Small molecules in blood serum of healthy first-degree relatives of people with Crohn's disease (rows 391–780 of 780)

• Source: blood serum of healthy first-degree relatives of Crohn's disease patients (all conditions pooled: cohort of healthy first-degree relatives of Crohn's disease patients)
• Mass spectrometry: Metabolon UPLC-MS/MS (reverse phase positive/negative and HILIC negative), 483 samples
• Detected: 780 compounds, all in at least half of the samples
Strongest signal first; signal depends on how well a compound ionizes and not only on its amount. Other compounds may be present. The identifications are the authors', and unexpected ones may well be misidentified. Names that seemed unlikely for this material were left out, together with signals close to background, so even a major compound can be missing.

• 2-Hydroxydecanoic acid
• SM 18:0;O2/14:0 (tentative)
• SM 18:1;O2/16:0;O (tentative)
• gamma-Glu-Ser
• 2-Hydroxy-4-(methylthio)butanoic acid
• 2-Hydroxyphenylacetic acid
• DG 18:2_20:4 (tentative)
• N-Acetylglutamic acid
• Guaiacol sulfate
• N-Formylmethionine
• 1-Methyladenosine
• 2-Isopropylmalic acid
• gamma-Glu-Thr
• 7-Methylguanine
• Orotidine
• Cer 18:1;O2/18:0 (tentative)
• Imidazolelactic acid
• 3beta-Hydroxy-5-cholestenoic acid
• Cys-Gly
• DG 18:1_20:4 (tentative)
• Methionine sulfone
• LPE P-16:0 (tentative)
• 4-Ethylphenyl sulfate
• Glycoursodeoxycholic acid
• MG 20:4
• CAR 18:0
• Thymol sulfate
• FA 12:2 (tentative)
• Dihomo-linolenoylcholine
• 4-Allylphenol sulfate
• 5-Hydroxylysine
• N-Acetylarginine
• Pregnenolone sulfate
• 1-Pyrroline-5-carboxylic acid
• Decadienedioic acid (tentative)
• 5alpha-Androstane-3beta,17beta-diol disulfate
• Octadecadienedioic acid (tentative)
• Dihydrocaffeic acid sulfate
• FA 7:1;DC (tentative)
• Docosahexaenoylcholine
• 16-Hydroxyhexadecanoic acid
• S-Sulfocysteine
• Eicosanedioic acid
• Sphingosine
• N5-Acetylornithine
• FA 20:1;DC (tentative)
• Phosphocholine
• CAR 11:1
• 2-Hydroxyheptanoic acid (tentative)
• Ribose
• CAR 6:0
• Dimethyl sulfone
• Methyl glucopyranoside
• 2-Aminophenol sulfate
• Pi-Methylimidazoleacetic acid
• Maltose
• Valeric acid
• 3-Hydroxypyridine sulfate
• 1-Methylnicotinamide
• MG 18:3
• HexCer 18:2;O2/22:0 (tentative)
• O-Sulfotyrosine
• 2-Oxoarginine (tentative)
• 2-Hydroxyglutaric acid
• Hydroxyasparagine (tentative)
• Benzoic acid
• PC P-16:0/16:1 (tentative)
• 1-Methyl-4-imidazoleacetic acid
• Salicyluric acid
• N-Acetylneuraminic acid
• CAR 5:0;DC
• Taurocholenate sulfate (tentative)
• 3-Hydroxybutyrylglycine (tentative)
• 9-Hydroxystearic acid
• 5alpha-Pregnane-3beta,20alpha-diol disulfate
• gamma-Glu-Leu
• Phenyllactic acid
• 3-Methoxycatechol sulfate
• Glycerol 3-phosphate
• SM 31:1;O2 (tentative)
• N-Acetylputrescine
• Theophylline
• 11beta-Hydroxyandrosterone 3-glucuronide
• Sedoheptulose
• gamma-Glu-Met
• 4-Hydroxyhippuric acid
• S-Allylcysteine
• CAR 14:0
• 6-Hydroxyindole sulfate
• Uracil
• CAR 4:0;OH
• 2-Aminoheptanoic acid
• SM 38:3;O2 (tentative)
• 7-Methylxanthine
• HexCer 18:1;O2/18:0
• CAR 10:0;OH
• Dihydroorotic acid
• 3-Hydroxydecanoic acid
• Guanidoacetic acid
• Taurolithocholic acid 3-sulfate
• CAR 16:1 (tentative)
• Fibrinopeptide B (1-12) (tentative)
• 5-Methyluridine
• 5-Hydroxyhexanoic acid
• N-Methylhydroxyproline (tentative)
• 2-Hydroxynervonic acid (tentative)
• N-Acetylmethionine
• 4-Ethylcatechol sulfate
• 3-Hydroxy-2-ethylpropionic acid
• Methyl 4-hydroxybenzoate sulfate
• MG 20:3
• Octadecanedioic acid
• Hexadecanedioic acid
• gamma-Glu-Ala
• Hydrocinnamic acid
• 3-Ureidopropionic acid
• 2-Furoylglycine
• gamma-Glu-His
• 3-Methylcatechol sulfate
• LPE P-18:1 (tentative)
• 12-HHTrE
• 3-Amino-2-piperidone
• Tridecenedioic acid (tentative)
• 4-Hydroxyphenylpyruvic acid
• Perfluorooctanoic acid
• Sucrose
• N1-Acetylspermidine or N8-Acetylspermidine
• 1,2,3-Benzenetriol sulfate
• N-Acetylasparagine
• Caffeic acid sulfate
• FA 22:2
• 2,3-Dihydroxy-2-methylbutanoic acid
• 2-Methylcitric acid or Homocitric acid
• LPA 18:1
• Arabinose
• gamma-Glu-Tyr
• Kynurenic acid
• Inosine
• N-Acetylglutamine
• CAR 24:0 (tentative)
• Tetradecanedioic acid
• Glycochenodeoxycholic acid 3-sulfate
• CAR 26:0 (tentative)
• Quinolinic acid
• Taurocholic acid
• Cholic acid
• Ribitol
• epsilon-(gamma-Glutamyl)lysine
• gamma-Glu-Cit (tentative)
• Sphingadienine
• N-Acetyl-beta-alanine
• 5-Hydroxydecanoic acid
• 3-Methoxytyrosine
• Docosanedioic acid
• 3-Hydroxydodecanoic acid
• 3-Hydroxyhippuric acid
• Hydroxytrimethyllysine (tentative)
• LPG 18:1 (tentative)
• Dopamine 3-O-sulfate
• 4-Guanidinobutanoic acid
• Isoursodeoxycholic acid
• Biliverdin
• Cysteic acid
• o-Cresol sulfate
• 21-Hydroxypregnenolone disulfate
• S-Methylcysteine
• N-Palmitoyl serine
• Hydantoin-5-propionic acid
• Ethyl alpha-glucopyranoside
• Glycodeoxycholic acid 3-sulfate
• 2-Hydroxyisocaproic acid
• 1-Methylxanthine
• Androsterone glucuronide
• SM 33:2;O2 (tentative)
• PC 16:1_18:3 (tentative)
• 4-Allylpyrocatechol sulfate
• 6-Oxopiperidine-2-carboxylic acid
• 2-Hydroxy-3-methylpentanoic acid
• 3-Hydroxyoctanoic acid
• 6-Bromotryptophan
• gamma-CEHC
• N-Acetylcarnosine
• Nicotinamide
• FA 16:1;DC (tentative)
• PE 18:2_18:2 (tentative)
• Formiminoglutamic acid
• Palmitoylethanolamide
• 2-Hydroxyoctanoic acid
• PS 18:0_18:1
• Thyroxine
• Picolinic acid
• Paraxanthine
• Pyrraline
• Glycodeoxycholic acid
• 2'-O-Methylcytidine
• Xylose
• N-Methylpipecolic acid
• HexCer 18:1;O2/24:1;OH (tentative)
• Cer 40:2;O2 (tentative)
• CAR 26:1 (tentative)
• 1-Carboxyethylvaline
• Fibrinopeptide A (2-15) (tentative)
• gamma-Glu-Ile (tentative)
• N-Acetyl-2-aminooctanoic acid (tentative)
• Succinylcarnitine
• Picolinoylglycine
• 14-HDoHE or 17-HDoHE
• Cortisol
• N6-Acetyllysine
• N-Acetylhistidine
• DG 18:2_18:3 (tentative)
• 5alpha-Pregnane-3beta,20alpha-diol monosulfate
• 2-Aminooctanoic acid
• FA 10:1
• 12,13-DiHOME
• 3-(2-Hydroxyphenyl)propanoic acid
• 1,7-Dimethyluric acid
• Tiglylcarnitine
• 3-Hydroxyhexanoic acid
• N2-Acetyl-N6,N6-dimethyllysine
• LacCer 18:1;O2/22:0 (tentative)
• gamma-Glu-Glu
• Galactosylhydroxylysine
• Spermidine
• 2-Hydroxyeicosanoic acid (tentative)
• Cysteinesulfinic acid
• Glycochenodeoxycholic acid glucuronide
• Sphinganine 1-phosphate
• 5alpha-Pregnane-3beta,20beta-diol monosulfate
• LPC 24:0
• Tartaric acid
• Vanillylmandelic acid
• Cer 18:0;O2/16:0
• MG 15:0
• 5-Acetylamino-6-formylamino-3-methyluracil
• Ursodeoxycholic acid
• 1-Carboxyethylphenylalanine
• Cinnamoylglycine
• 1-Ribosylimidazoleacetic acid (tentative)
• CAR 22:6 (tentative)
• 3-Hydroxysebacic acid
• Ferulic acid 4-sulfate
• LPG 18:2 (tentative)
• LPG 16:0 (tentative)
• O-Acetylhomoserine
• 3-Methylglutarylcarnitine
• Sphinganine
• Imidazolepropionic acid
• Deoxyuridine
• Oleoyl ethanolamide
• N-Oleoyl serine
• Deoxycholic acid glucuronide
• Succinoyltaurine
• FA 24:6
• Homocitrulline
• Cer 18:2;O2/16:0 (tentative)
• N4-Acetylcytidine
• C-Glycosyltryptophan
• 4-Vinylguaiacol sulfate
• Cysteine-glutathione disulfide
• 1-Methylinosine
• 5alpha-Androstane-3alpha,17beta-diol monosulfate
• Heme
• N-Palmitoylglycine
• 2-Aminoadipic acid
• Alliin
• 2-Hydroxydecanedioic acid
• gamma-Glu-Val
• N-Acetylvaline
• Glycerophosphoinositol (tentative)
• gamma-Glu-Phe
• LPS 18:0 (tentative)
• LPA 16:1 (tentative)
• N-Acetylaspartylglutamic acid
• CAR 18:3 (tentative)
• Pregnanediol 3-O-glucuronide
• N-Linoleoyl serine (tentative)
• p-Cresol glucuronide (tentative)
• N-Carbamoylalanine
• 2-Hydroxycaproic acid
• Dihydrothymine
• 9,10-DiHOME
• 2,4-Dimethylphenol sulfate or 2,5-Dimethylphenol sulfate
• Eicosapentaenoylcholine
• Glycolithocholic acid
• N-Stearoylserine (tentative)
• beta-Citrylglutamic acid
• Phenylacetylcarnitine
• Propionylglycine
• 3-(3-Hydroxyphenyl)propanoic acid
• Hydroquinone sulfate
• N6-Carboxymethyllysine
• Etiocholanolone glucuronide
• CAR 20:3 (tentative)
• Vanilloylglycine
• Gentisic acid
• CAR 6:0;DC
• 4-Hydroxyglutamic acid
• Glycohyocholic acid
• Eugenol sulfate
• 3-Indoleglyoxylic acid
• N2-Acetyl-N6-methyllysine
• N-Acetylphenylalanine
• Isobutyrylglycine
• N2,N2-Dimethylguanosine
• CAR 20:4
• Cortisone
• Tetradecadienedioic acid (tentative)
• CAR 18:0;DC (tentative)
• Fibrinopeptide A, des-Ala(1) (tentative)
• 5'-Methylthioadenosine
• FA 12:1;DC (tentative)
• 4-Methoxyphenol sulfate
• 2-Naphthol sulfate
• Lithocholic acid sulfate
• 4-Hydroxyphenylacetic acid
• Hyocholic acid
• LPG 18:0
• Methyl phosphate
• Triclosan sulfate
• Isovalerylglycine
• Glycomuricholic acid (tentative)
• N-Palmitoyltaurine
• Cysteinylglycine disulfide
• Taurochenodeoxycholic acid 3-sulfate
• HexCer 18:2;O2/23:0 (tentative)
• Azelaoyltaurine
• Oxindole
• 4-Acetylcatechol sulfate
• Tyramine O-sulfate
• 3,7-Dimethyluric acid
• Leu-Gly
• Imidazoleacetic acid
• LPA 18:0
• N-Acetylleucine
• N-Oleoyl taurine
• Cortolone glucuronide
• N-Stearoyltaurine
• 5-Hydroxy-2-methylpyridine sulfate
• S-Methylmethionine
• Vanillic alcohol sulfate
• CAR 20:1 (tentative)
• CAR 18:1;DC (tentative)
• N-Acetylcitrulline
• N-Acetyltyrosine
• 4-Acetylphenol sulfate
• Taurodeoxycholic acid 3-sulfate
• CAR 9:0
• 1-Carboxyethylleucine
• Pregnanolone sulfate or Allopregnanolone sulfate
• Glycerophosphoserine (tentative)
• N-Formylphenylalanine
• Carboxyethyl-GABA
• Hercynine (tentative)
• gamma-Glutamyl-2-aminobutyric acid
• Thr-Phe
• Cystathionine
• Deoxycholic acid 12-sulfate (tentative)
• CAR 24:1 (tentative)
• Xanthurenic acid
• 2-Acetamidophenol sulfate
• 1-Carboxyethylisoleucine
• CAR 17:0 (tentative)
• 4-Methylguaiacol sulfate
• Linoleoyl ethanolamide
• N6-Carbamoylthreonyladenosine
• N-Acetyltryptophan
• 3-Hydroxy-2-methylpyridine sulfate
• 5alpha-Androstane-3beta,17beta-diol monosulfate
• N-Acetylalliin
• Vanillactic acid
• N-Linoleoyltaurine (tentative)
• Phenylacetylglutamic acid
• 3-Acetylphenol sulfate
• 5alpha-Androstan-3alpha,17alpha-diol monosulfate
• CAR 20:2 (tentative)
• 17alpha-Hydroxypregnenolone 3-sulfate
• Lanthionine
• 5alpha-Pregnane-diol disulfate
• 3beta-Hydroxy-5-cholenoic acid
• S-Adenosylhomocysteine
• Pantoic acid
• 2'-O-Methyluridine
• 4-Hydroxyphenylacetylglutamine
• Maltol sulfate
• Riboflavin
• 1-Carboxyethyltyrosine
• 3-(3-Amino-3-carboxypropyl)uridine (tentative)
• gamma-Glu-Trp
• Tauroursodeoxycholic acid